== Metabolites in feces of untreated wild-type C57BL/6 mice (negative-ion LC-MS) ==

Fecal pellets were collected from wild-type C57BL/6 mice given ordinary drinking water. These mice were the baseline group in a study of how the gut microbiota's products affect colonic stem cell regeneration. That study compared them with mice lacking one copy of Lamtor5, a component of the Ragulator complex that anchors mTORC1 signalling to lysosomes, with and without colitis induced by dextran sulfate sodium (DSS). Extracts were profiled by untargeted reverse-phase LC-MS in negative ion mode.

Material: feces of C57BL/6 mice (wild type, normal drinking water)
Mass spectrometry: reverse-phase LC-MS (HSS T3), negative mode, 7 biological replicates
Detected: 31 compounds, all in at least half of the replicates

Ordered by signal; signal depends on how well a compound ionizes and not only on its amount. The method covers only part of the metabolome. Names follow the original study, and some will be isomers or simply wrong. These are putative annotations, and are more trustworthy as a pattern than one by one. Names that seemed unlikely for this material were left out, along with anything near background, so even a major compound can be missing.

1. Cholic acid
2. Deoxycholic acid
3. Hypoxanthine
4. LPE 18:1
5. 13-HODE
6. Glutamic acid
7. Enterolactone
8. 3-Hydroxy-3-methylglutaric acid
9. N-Acetylglutamic acid
10. Guanine
11. Asn-Val
12. Maltose
13. 9,10,13-TriHOME
14. Ile-Asn
15. LPE 18:0
16. Uric acid
17. N-Acetylneuraminic acid
18. Citrulline
19. 4-Pyridoxic acid
20. Uracil
21. Deoxyinosine
22. Gly-Phe
23. Glutamine
24. Adipic acid
25. Genistein
26. N-Acetylleucine
27. Dihydrogenistein
28. Trp-Leu
29. gamma-Glu-Phe
30. Glu-Ile
31. p-Cresol sulfate

The primary bile acid cholic acid and its bacterial 7α-dehydroxylation product deoxycholic acid give the strongest signals, as expected for stool. Soy isoflavones (genistein and its microbial reduction product dihydrogenistein) and the gut-bacterial lignan metabolite enterolactone most likely come from the chow. Signal intensity depends strongly on how readily each compound ionizes, so the ranking is not a direct measure of relative amounts.